== Metabolites detected in Arabidopsis thaliana Col-0 leaves 24 h after Pseudomonas syringae DC3000 infiltration, by negative-mode LC-MS ==

Lower leaves of 5-week-old wild-type Arabidopsis thaliana Col-0 plants were infiltrated with the virulent bacterial pathogen Pseudomonas syringae pv. tomato DC3000 and harvested 24 h later. Extracts were profiled by reverse-phase liquid chromatography–mass spectrometry in negative ion mode.

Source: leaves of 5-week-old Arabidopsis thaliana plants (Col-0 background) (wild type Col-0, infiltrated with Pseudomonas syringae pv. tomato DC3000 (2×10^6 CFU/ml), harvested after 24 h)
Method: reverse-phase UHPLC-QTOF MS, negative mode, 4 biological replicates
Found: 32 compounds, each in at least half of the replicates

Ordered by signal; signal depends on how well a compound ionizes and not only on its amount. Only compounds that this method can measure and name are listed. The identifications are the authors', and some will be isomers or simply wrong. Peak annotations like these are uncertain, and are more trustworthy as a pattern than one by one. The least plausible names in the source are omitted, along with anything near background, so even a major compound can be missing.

1. Citric acid
2. Malic acid
3. Sinapic acid
4. Succinic acid
5. Neoglucobrassicin
6. (3,4,5,6-Tetrahydroxyoxan-2-yl)methyl 4-hydroxybenzoate
7. Salicylic acid
8. 2-Oxoglutaric acid
9. Glutathione disulfide
10. Pantothenic acid
11. Azelaic acid
12. AMP
13. Aspartic acid
14. 2-Methylglutaric acid
15. 7-epi-12-Hydroxyjasmonic acid glucoside
16. Glutaric acid
17. Pimelic acid
18. Ketoleucine
19. Threonic acid
20. Sebacic acid
21. 2-Oxovaleric acid
22. Undecanedioic acid
23. Inosine
24. Dodecanedioic acid
25. Astragalin
26. Gluconic acid
27. Glyceric acid
28. 2,4-Dihydroxybenzoic acid
29. Jasmonic acid
30. 2-Hydroxydecanoic acid
31. 2-Hydroxypalmitic acid
32. 3-Hydroxyisovaleric acid

Citric and malic acids dominate the signal, with sinapic acid, succinic acid and neoglucobrassicin next. Salicylic acid, the hormone that drives defence against biotrophic bacteria, is among the stronger signals, and jasmonic acid is detected at low intensity. Infected leaves also contain bacterial cells, which may contribute some of the common metabolites.